Title: Small molecules in blood plasma of mock-inoculated SPF chickens (negative-ion LC-MS)

Specific-pathogen-free Leghorn chickens were injected in the leg muscle with mycoplasma culture medium alone, as the uninfected control for a Mycoplasma synoviae infection study. Their plasma was extracted with methanol, acetonitrile and water and analysed by reverse-phase LC-MS/MS in negative-ion mode. Mycoplasma synoviae is a poultry pathogen that mainly causes joint, foot pad and upper respiratory disease.

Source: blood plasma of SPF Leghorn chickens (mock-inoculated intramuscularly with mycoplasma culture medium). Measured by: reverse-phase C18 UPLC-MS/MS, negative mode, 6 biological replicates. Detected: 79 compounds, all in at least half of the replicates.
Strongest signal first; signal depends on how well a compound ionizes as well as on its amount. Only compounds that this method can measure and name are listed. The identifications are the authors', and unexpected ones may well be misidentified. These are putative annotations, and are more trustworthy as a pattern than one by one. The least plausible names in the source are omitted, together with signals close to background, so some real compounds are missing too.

Lactic acid; Phenylalanine; Uric acid; 3-Hydroxybutyric acid; Tryptophan; Pyruvic acid; Tyrosine; Arachidonic acid; Leucine; Phenyllactic acid; Docosahexaenoic acid; LPE 18:0; Linoleic acid; Xanthine; 3-Methyl-2-oxovaleric acid; Hypoxanthine; Glutamic acid; Arginine; LPE 18:2; Succinic acid; Docosapentaenoic acid; LPE 18:1; 4-Hydroxyphenyllactic acid; Glutamine; Uridine; Histidine; EPA; Threonine; Aspartic acid; Methionine.
Fumaric acid; Indolelactic acid; Deoxycholic acid; LPE 20:4; Gluconic acid; Hexadecanedioic acid; CAR 2:0; 2-Hydroxyglutaric acid; Coriolic acid; Daidzein; Dihomo-gamma-linolenic acid; Thymidine; Proline; Phosphate; LPE P-16:0; Inosine; Indoxyl sulfate; FA 22:4; LPI 18:2; N-Acetylphenylalanine; N-Acetylornithine; Palmitoleic acid; Benzoic acid; Serine; LPE 22:6; 3-Methylhistidine; LPI 18:0; Cystine; Ornithine; 2-Aminoadipic acid.
Taurine; 12,13-DiHOME; Gly-Leu; Deoxyinosine; Pantothenic acid; 9,10-DiHOME; Carnosine; LPI 18:1; 4-Pyridoxic acid; LPI 16:0; LPE 22:5; LPE 16:1; Adenosine; p-Cresol sulfate; 11Z,14Z-Eicosadienoic acid; N-Acetyltryptophan; LPE 22:4; Caproic acid; Kynurenic acid.

Lactic acid leads the list, followed by phenylalanine, uric acid, 3-hydroxybutyric acid, tryptophan, pyruvic acid and tyrosine. Uric acid is prominent, as expected in birds, which excrete nitrogen mainly as uric acid. The isoflavone daidzein is most likely feed-derived, from soy in the diet.